Title: Fecal metabolites of mice gavaged with Romboutsia ilealis versus PBS (positive ion mode)

Young male C57BL/6 mice on a standard chow diet were given a daily oral gavage of live Romboutsia ilealis, a gut commensal bacterium that has been linked to obesity, or of PBS alone for two weeks. Fecal pellets were then collected and profiled by untargeted reverse-phase LC-MS in positive ion mode. The bacterium is proposed to influence host fat handling through effects on intestinal lipid absorption.

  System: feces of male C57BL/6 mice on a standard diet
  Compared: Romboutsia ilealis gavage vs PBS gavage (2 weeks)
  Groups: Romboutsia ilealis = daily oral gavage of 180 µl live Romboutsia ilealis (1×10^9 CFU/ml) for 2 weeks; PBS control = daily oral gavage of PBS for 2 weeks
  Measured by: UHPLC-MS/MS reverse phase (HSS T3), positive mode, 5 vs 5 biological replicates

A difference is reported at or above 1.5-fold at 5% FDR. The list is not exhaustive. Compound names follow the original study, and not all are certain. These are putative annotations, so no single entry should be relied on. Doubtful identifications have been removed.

Of 106 compounds compared, 1 was higher and none lower in “Romboutsia ilealis” than in “PBS control”.

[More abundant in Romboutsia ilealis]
name	fold change	same direction in
Cholesterol	1.7x	5/5

Cholesterol passed the test and was moderately higher in the feces of mice given the bacterium. Fecal cholesterol reflects diet, biliary secretion, intestinal absorption and microbial conversion together, so this change alone cannot say which of these processes the bacterium alters.